**Metabolites of Acrophialophora levis mycelium on feather meal and sucrose–nitrate media (reversed-phase LC-MS, negative ion mode)**

Acrophialophora levis is a filamentous fungus that can break down chicken feathers, whose keratin resists most microbes. Mycelium was scraped from cultures grown for seven days at 40 °C on solid medium with feather meal as the only carbon and nitrogen source, or on a control medium with sucrose and sodium nitrate. Extracts were profiled by untargeted LC-MS, and this list combines both growth conditions.

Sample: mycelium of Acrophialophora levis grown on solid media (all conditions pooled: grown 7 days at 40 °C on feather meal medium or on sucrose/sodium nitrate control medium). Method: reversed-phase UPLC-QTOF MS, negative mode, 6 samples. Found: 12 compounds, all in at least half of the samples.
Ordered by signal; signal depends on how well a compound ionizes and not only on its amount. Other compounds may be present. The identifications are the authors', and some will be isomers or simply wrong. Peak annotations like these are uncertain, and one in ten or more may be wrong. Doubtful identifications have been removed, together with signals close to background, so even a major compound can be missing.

1. alpha-Dimorphecolic acid
2. Trehalose
3. 13-OxoODE
4. Riboflavin
5. Tryptophan
6. Pyroglutamic acid
7. Oleic acid
8. Deoxyguanosine | detected in 4 of 6
9. GABA
10. Trehalose 6-phosphate | detected in 4 of 6
11. Pantothenic acid
12. Gluconolactone

The disaccharide trehalose, a common storage and stress-protectant sugar in fungi, ranks near the top alongside oxidized linoleic acid derivatives (hydroxy- and oxo-octadecadienoic acids), which are oxylipins that fungi can produce. Because the mycelium was scraped from solid media, some compounds may come from the medium rather than the fungus, and the identifications are putative matches from an untargeted survey.